== Small metabolites and peptides in horned viper (Cerastes cerastes) venom ==

The horned viper is a North African and Middle Eastern true viper (subfamily Viperinae). Its lyophilized venom was dissolved in water and passed through a 10 kDa filter to remove proteins. The remaining small molecules and peptides were measured by hydrophilic-interaction LC-MS.

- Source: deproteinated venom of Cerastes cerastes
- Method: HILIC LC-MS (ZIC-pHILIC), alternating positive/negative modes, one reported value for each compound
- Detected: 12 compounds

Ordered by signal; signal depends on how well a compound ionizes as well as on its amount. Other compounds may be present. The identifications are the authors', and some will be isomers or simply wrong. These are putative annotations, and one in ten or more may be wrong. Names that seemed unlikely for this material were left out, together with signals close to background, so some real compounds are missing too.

{"rank": 1, "molecule": "Citric acid"}
{"rank": 2, "molecule": "N-Acetylneuraminic acid"}
{"rank": 3, "molecule": "Creatine"}
{"rank": 4, "molecule": "2-Oxoarginine"}
{"rank": 5, "molecule": "4-Guanidinobutanoic acid"}
{"rank": 6, "molecule": "pGlu-Glu"}
{"rank": 7, "molecule": "Pyroglutamylglutamine"}
{"rank": 8, "molecule": "Imidazoleacetic acid"}
{"rank": 9, "molecule": "Pro-Pro"}
{"rank": 10, "molecule": "Choline"}
{"rank": 11, "molecule": "Cytidine"}
{"rank": 12, "molecule": "Pyroglutamylhistidine"}

Citric acid is most prominent, with N-acetylneuraminic acid, a sialic acid that caps glycoprotein glycans, close behind. Creatine and the guanidino acids 2-oxoarginine and 4-guanidinobutanoic acid are also among the leading compounds.